## Short-chain fatty acids in feces of PBS-gavaged control mice

Fecal short-chain fatty acids were quantified by targeted GC-MS against standard curves in control mice given PBS by oral gavage. The mice are the vehicle controls of a study testing whether gavage with the gut bacterium Alistipes putredinis protects against high-fat diet–induced fatty liver disease. Short-chain fatty acids such as acetate, propionate and butyrate are made mainly by bacterial fermentation of dietary fibre in the colon and can act on host receptors such as GPR43.

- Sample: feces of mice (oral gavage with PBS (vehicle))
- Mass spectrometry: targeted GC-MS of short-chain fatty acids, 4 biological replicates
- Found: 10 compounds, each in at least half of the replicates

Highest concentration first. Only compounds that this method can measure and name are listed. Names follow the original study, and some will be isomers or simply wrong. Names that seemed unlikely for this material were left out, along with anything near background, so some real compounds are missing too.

1. Butyric acid
2. Acetic acid
3. Propionic acid
4. Caprylic acid
5. Caproic acid
6. Heptanoic acid
7. Valeric acid
8. Isovaleric acid
9. Nonanoic acid
10. Isobutyric acid  detected in 3 of 4

Butyric, acetic and propionic acid together make up the great majority of the fatty acids measured, as expected for products of colonic fermentation. The branched-chain acids isobutyric and isovaleric acid, which come largely from bacterial breakdown of valine and leucine, are among the least abundant on this panel.